## RIOK1 knockout versus control human HCCLM3 liver cancer cells: metabolite changes

RIOK1 is an atypical RIO-family kinase best known for its role in the late maturation of the small ribosomal subunit. In hepatocellular carcinoma cells it is reported to undergo liquid-liquid phase separation and join IGF2BP1 and G3BP1 in stress granules, which hold back translation of PTEN mRNA and thereby activate the pentose phosphate pathway. Here RIOK1 was knocked out in HCCLM3 hepatocellular carcinoma cells, and methanol extracts were compared with control cells by targeted LC-MS/MS in negative ion mode.

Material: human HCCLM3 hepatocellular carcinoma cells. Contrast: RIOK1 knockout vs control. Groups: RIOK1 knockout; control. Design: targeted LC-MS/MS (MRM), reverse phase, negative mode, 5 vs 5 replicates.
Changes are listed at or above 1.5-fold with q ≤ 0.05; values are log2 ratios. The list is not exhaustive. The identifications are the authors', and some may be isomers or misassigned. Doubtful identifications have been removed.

Of 167 compounds compared, 8 were higher and 9 lower in “RIOK1 knockout” than in “control”.

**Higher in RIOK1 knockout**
name,log2_fold_change
PE 18:1_18:1,+1.9
S1P,+1.9
CL 18:2_18:2_18:2_18:2,+1.6
CDP-ethanolamine,+1.5
4-Hydroxyphenyllactic acid,+1.0
Orotic acid,+1.0
PS 18:0_18:2,+0.8
LPE 22:5,+0.8

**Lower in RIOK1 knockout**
molecule,log2_fold_change
Erythrose 4-phosphate,-1.8
Glucaric acid,-1.7
2-Oxoglutaric acid,-1.2
Glycerol 3-phosphate,-1.1
Suberic acid,-1.1
dUMP,-0.8
Phenyllactic acid,-0.8
Indolelactic acid,-0.7
PE P-18:0/18:2,-0.6

The pentose phosphate intermediate erythrose 4-phosphate falls in the knockout, as do 2-oxoglutaric acid and glycerol 3-phosphate. On the rising side, several phospholipid species go up with CDP-ethanolamine, the activated head-group donor for phosphatidylethanolamine synthesis, and sphingosine 1-phosphate also rises. The five replicates per group are cultures of a single cell line, so they capture culture-to-culture variation rather than variation between individuals.